# 5-Bromotryptophan

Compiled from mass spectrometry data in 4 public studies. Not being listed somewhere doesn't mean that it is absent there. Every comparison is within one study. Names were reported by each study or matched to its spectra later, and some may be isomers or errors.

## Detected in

- blood plasma (Homo sapiens) [3 studies]
- urine (Homo sapiens) [1 study]

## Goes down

- acute GvHD onset vs no GvHD, both after allogeneic stem cell transplant [EDTA blood plasma of adults]: 2.9-fold (n=12)
- transplant recipients at acute GvHD onset vs healthy sibling donors [EDTA blood plasma of adults]: 3.2-fold (n=12)
- acute GVHD onset vs no GVHD (day 90), allogeneic stem cell transplant recipients [human EDTA blood plasma from adults in HLA-identical sibling stem cell transplant pairs]: 1.6-fold (n=26)
- transplant recipients at acute GVHD onset vs healthy sibling donors [human EDTA blood plasma from adults in HLA-identical sibling stem cell transplant pairs]: 1.8-fold (n=26)